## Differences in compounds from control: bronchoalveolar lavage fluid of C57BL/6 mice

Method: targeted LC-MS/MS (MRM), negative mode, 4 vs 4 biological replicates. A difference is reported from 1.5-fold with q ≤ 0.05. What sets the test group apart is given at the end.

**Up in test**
5-oxoETE: 8.9×, 4/4 agree, q=0.04; Adrenic acid: 8.6×, 4/4 agree, q=0.0001; Prostaglandin E2: 7.5×, 4/4 agree, q=0.0001; 11-HETE: 7.2×, 4/4 agree, q=0.0003; 12-HHTrE: 6.3×, 4/4 agree, q=0.0004; 19,20-DiHDPA: 6.1×, 4/4 agree, q=0.0004; Arachidonic acid: 5.5×, 4/4 agree, q=0.0001; Prostaglandin F1alpha: 5.3×, 4/4 agree, q=0.05; Prostaglandin F2alpha: 4.1×, 4/4 agree, q=0.003; 13,14-Dihydro-15-keto-PGE2: 4×, 4/4 agree, q=0.006; 14,15-EET: 3.6×, 4/4 agree, q=0.01; 13-HDoHE: 3.6×, 4/4 agree, q=0.005; 11-HDoHE: 3.5×, 4/4 agree, q=0.02.
15-HETE: 3.4×, 4/4 agree, q=0.007; 18-HETE: 3.1×, 4/4 agree, q=0.01; 15-Keto-prostaglandin E2: 2.6×, 4/4 agree, q=0.05; 16-HDoHE: 2.4×, 4/4 agree, q=0.007; 5-HETE: 2.3×, 4/4 agree, q=0.01; 11,12-DiHETrE: 2.2×, 4/4 agree, q=0.04.

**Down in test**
LTC4: 12×, 4/4 agree, q=0.01; HXB3: 5.4×, 4/4 agree, q=0.007.

The two groups: influenza X31 day 3 vs mock (PBS, day 13). C57BL/6 mice were infected in the airways with 200,000 PFU of X31, a reassortant influenza A virus with H3N2 surface proteins on a PR8 backbone, and lavage fluid collected 3 days later was compared with that of PBS-treated mice. The mock mice were sampled 13 days after treatment. A targeted LC-MS/MS panel measured free fatty acids and their oxidized derivatives.

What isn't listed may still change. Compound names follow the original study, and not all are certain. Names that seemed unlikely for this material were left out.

Free arachidonic and adrenic acids rise together with cyclooxygenase products such as prostaglandin E2, prostaglandin F2alpha, 12-HHTrE and the PGE2 metabolite 13,14-dihydro-15-keto-PGE2, consistent with phospholipase release of substrate early in infection. LTC4 and HXB3 are lower than in mock lavage. Part of the rise may reflect immune cells and plasma exudate entering the airspace, and the controls were taken at a later day after treatment.